# Fecal polar metabolites in human infants at 6 months compared with under 16 weeks

Stool from the same vaginally born infants, at increased risk of allergy but not developing it, was compared at 6 months and before 16 weeks of age, when all were exclusively breastfed. By 6 months many had begun complementary foods and some had received formula. A targeted LC-MS assay in negative mode measured polar host and microbial metabolites. The early samples span a wide range of ages.

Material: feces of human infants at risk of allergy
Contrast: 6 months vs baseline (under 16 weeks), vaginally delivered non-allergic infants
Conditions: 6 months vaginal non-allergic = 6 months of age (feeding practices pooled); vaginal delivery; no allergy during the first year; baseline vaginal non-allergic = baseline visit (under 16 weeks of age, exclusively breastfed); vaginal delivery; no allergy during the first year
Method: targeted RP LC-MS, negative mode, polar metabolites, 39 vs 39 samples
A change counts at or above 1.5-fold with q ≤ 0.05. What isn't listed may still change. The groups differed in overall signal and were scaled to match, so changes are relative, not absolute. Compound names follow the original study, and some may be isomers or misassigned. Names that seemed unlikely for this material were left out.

Of 58 compounds tested, 2 were higher and 2 lower in “6 months vaginal non-allergic” than in “baseline vaginal non-allergic”.

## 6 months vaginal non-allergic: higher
metabolite,factor
Indolelactic acid,2.5×
Phenyllactic acid,1.7×

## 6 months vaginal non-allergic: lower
molecule,factor
Pregnenolone sulfate,2.8×
trans-Aconitic acid,1.8×

Indolelactic and phenyllactic acid rise. Both are made from aromatic amino acids by gut bacteria, notably bifidobacteria. Pregnenolone sulfate, a steroid sulfate that is prominent in very young infants, falls.